# Metabolites in human serum from people without traumatic intracerebral hemorrhage (positive-ion LC-MS)

Serum was taken after an overnight fast from adults aged 18 to 65 who had no traumatic intracerebral hemorrhage and who served as the comparison group in a study of brain bleeding after head injury. Metabolites were extracted by protein precipitation with methanol and acetonitrile, then profiled by untargeted reversed-phase liquid chromatography–tandem mass spectrometry in positive ion mode.

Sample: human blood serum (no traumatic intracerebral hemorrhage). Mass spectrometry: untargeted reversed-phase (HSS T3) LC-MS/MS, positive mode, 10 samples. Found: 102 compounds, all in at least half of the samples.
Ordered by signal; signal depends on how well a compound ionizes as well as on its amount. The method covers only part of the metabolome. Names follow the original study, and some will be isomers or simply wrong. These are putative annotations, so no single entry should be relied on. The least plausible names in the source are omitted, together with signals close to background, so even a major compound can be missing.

• SM 18:1;O2/16:0
• PC 16:0_18:2
• LPC 18:1
• PC 18:1_18:1
• LPC 14:0
• LPC 15:0
• CAR 18:1
• LPE 18:2
• Phenylalanine
• Tryptophan
• PC 18:0_20:4
• Leucine
• Uric acid
• CAR 2:0
• Valine
• PC 16:0_22:6
• PC 18:0_22:6
• Tyrosine
• Carnitine
• SM 18:1;O2/18:1
• Glycochenodeoxycholic acid
• Urea
• LPC 22:5
• CAR 10:0
• Glu-Ser
• CAR 18:0
• Cortisol
• CAR 14:2
• LPE 16:0
• PC 18:0_22:5
• CAR 8:0
• LPC 17:0
• LPC P-16:0
• PC P-18:0/20:4
• Glutamine
• LPC O-16:0
• Biliverdin
• Glycocholic acid
• Histidine
• CAR 12:0
• Choline
• Taurine
• Cholesterol
• Creatinine
• MG 16:0
• N-Acetylalanine
• Creatine
• LPE 18:1
• PE 16:0_22:6
• Stachydrine
• LPC O-18:1
• Citric acid
• Paraxanthine
• N1-Methyl-2-pyridone-5-carboxamide
• Ala-Ser
• Arginine
• Glu-Leu
• CAR 5:0
• CAR 3:0
• CAR 4:0
• Methionine
• PE 16:0_18:2
• Kynurenine
• LPE 16:1
• Glu-Phe
• Thr-Glu
• Cortisone
• Hypoxanthine
• Glycerophosphocholine
• Ser-Ala
• LPC 22:4
• CAR 6:0
• Glu-Gln
• Indole-3-acetic acid
• LPE 18:0
• Uracil
• Cholic acid
• Nicotinamide
• Uridine
• Glu-Tyr
• Indole-3-propionic acid
• Hippuric acid
• Phenylacetylglutamine
• LPC 20:0
• Pantothenic acid
• CAR 6:0;DC
• 7-Methylguanine
• Glutamic acid
• Ornithine
• Phe-Pro
• Corticosterone
• N2,N2-Dimethylguanosine
• Glu-Val
• Taurocholic acid
• MG 18:0
• Phe-Asp
• His-Asn
• Kynurenic acid
• FA 18:1
• Bilirubin
• Tauroursodeoxycholic acid
• 4-Hydroxyhippuric acid

Phospholipids give some of the strongest signals in this mode, led by a sphingomyelin and several phosphatidylcholines and lysophosphatidylcholines, with acylcarnitines and essential amino acids such as phenylalanine, tryptophan and leucine close behind. Signal intensity in untargeted positive-mode data reflects how readily each compound ionizes as well as how much of it is present.